**Lipids detected in ear skin of adult male C57BL/6J mice**

Skin from the ears of 8-week-old male C57BL/6J mice was profiled by reversed-phase liquid chromatography–tandem mass spectrometry in positive ion mode. Skin lipids include the ceramides of the epidermal permeability barrier and the triacylglycerols secreted by sebaceous glands.

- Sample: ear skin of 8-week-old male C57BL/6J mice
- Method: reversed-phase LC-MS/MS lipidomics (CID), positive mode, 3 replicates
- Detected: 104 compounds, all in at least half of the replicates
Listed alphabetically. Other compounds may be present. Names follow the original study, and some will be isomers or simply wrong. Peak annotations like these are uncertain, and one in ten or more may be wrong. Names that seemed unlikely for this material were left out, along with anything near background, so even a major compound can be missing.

- CAR 10:0
- CAR 14:1
- CAR 15:0
- CAR 16:1
- CAR 16:2
- CAR 17:1
- CAR 18:2
- CAR 18:3
- CAR 20:2
- Cer 18:0;O2/18:0
- Cer 18:0;O2/22:0;O
- Cer 18:0;O2/26:0
- Cer 18:0;O2/26:0;O
- Cer 18:1;O2/26:0
- Cer 18:1;O2/26:1;O
- Cer 18:1;O2/28:0
- Cer 18:1;O2/32:0;O(FA 18:2)
- Cer 18:1;O2/34:0;O(FA 18:2)
- Cer 18:1;O2/34:1;O(FA 18:2)
- Cer 18:1;O2/36:1;O(FA 18:2)
- Cer 20:0;O2/18:0
- HexCer 18:1;O2/23:0;O
- HexCer 18:1;O2/24:0
- HexCer 18:1;O2/24:0;O
- HexCer 18:1;O2/24:1
- HexCer 18:1;O2/25:1
- LPC 22:0
- LPC 24:0
- PC 14:0_16:0
- PC 15:0_16:1
- PC 15:0_18:2
- PC 16:0_18:1
- PC 17:1_18:2
- PC 18:0_22:6
- PC 18:1_18:1
- PC 18:1_18:2
- PC 18:1_19:0
- PC 18:1_19:1
- PC 18:1_20:3
- PC 18:1_21:0
- PC 18:1_22:0
- PC 18:1_22:6
- PC 18:2_18:2
- PC 18:2_20:0
- PC 18:2_20:4
- PC 18:2_22:0
- PC 18:2_22:6
- PC 18:2_23:0
- PC 18:2_24:0
- PC 18:2_24:1
- PC O-36:4
- PC O-36:5
- PC O-38:5
- PC O-38:6
- PE 18:1_18:2
- PE 18:1_20:1
- PE P-16:0_20:4
- PE P-16:0_22:6
- PE P-18:0_18:1
- PE P-18:0_20:4
- PE P-18:0_22:6
- PE P-18:1_20:4
- PE P-18:1_22:6
- PE P-18:2_18:1
- PS 18:0_18:1
- PS 18:0_22:6
- PS 18:1_18:1
- PS 18:1_22:0
- PS 18:1_24:0
- SM 16:1;O2/16:0
- SM 40:2;O2
- SPB 16:0;O2
- SPB 16:1;O2
- SPB 17:0;O2
- SPB 17:1;O2
- Stearoyl ethanolamide
- TG 14:0_14:1_16:0
- TG 14:0_14:1_16:1
- TG 14:0_16:0_16:1
- TG 14:0_16:0_16:2
- TG 14:0_16:0_18:1
- TG 14:1_14:1_16:1
- TG 14:1_16:1_16:1
- TG 14:1_16:1_16:2
- TG 14:1_16:1_17:1
- TG 14:1_16:1_18:2
- TG 14:1_16:2_18:2
- TG 15:0_16:1_18:2
- TG 16:0_16:0_18:1
- TG 16:0_16:1_18:1
- TG 16:0_18:1_22:6
- TG 16:1_16:1_16:1
- TG 16:1_16:1_18:3
- TG 16:1_16:1_20:5
- TG 16:1_16:1_22:6
- TG 16:1_18:2_18:2
- TG 16:1_18:2_18:3
- TG 18:1_18:1_18:1
- TG 18:1_18:1_20:1
- TG 18:1_18:3_20:1
- TG 18:2_18:2_18:2
- TG 18:2_18:2_18:3
- TG 18:2_18:2_22:1
- TG 48:2

Omega-O-acylceramides with esterified linoleic acid (18:2) on an ultra-long hydroxylated chain are detected; these are characteristic of the epidermal barrier. Many triacylglycerols carry monounsaturated 14:1 and 16:1 chains, in keeping with sebaceous gland output, and several ethanolamine plasmalogens are present.